Fission yeast (Schizosaccharomyces pombe) metabolites in 0.2% versus 2% glucose, negative-mode HILIC LC-MS

Wild-type haploid Schizosaccharomyces pombe cells were grown in EMM2 minimal medium with 0.2% glucose (11 mM) or the standard 2% glucose (111 mM). Whole-cell extracts were quenched in cold methanol and profiled by HILIC LC-MS in negative ion mode. Metabolites were identified against authentic standards.

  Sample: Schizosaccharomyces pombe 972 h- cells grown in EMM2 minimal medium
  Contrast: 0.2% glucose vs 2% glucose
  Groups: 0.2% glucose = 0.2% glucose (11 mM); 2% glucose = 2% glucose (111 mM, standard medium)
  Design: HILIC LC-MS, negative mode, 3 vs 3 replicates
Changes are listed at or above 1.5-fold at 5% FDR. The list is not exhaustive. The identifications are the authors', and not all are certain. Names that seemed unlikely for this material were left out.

Of 18 compounds tested, 1 was higher and none lower in “0.2% glucose” than in “2% glucose”.

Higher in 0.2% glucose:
  Trehalose	5.6-fold, 3/3 agree

Trehalose, a disaccharide that yeasts store and use as a stress protectant, is about 5.6-fold higher under reduced glucose.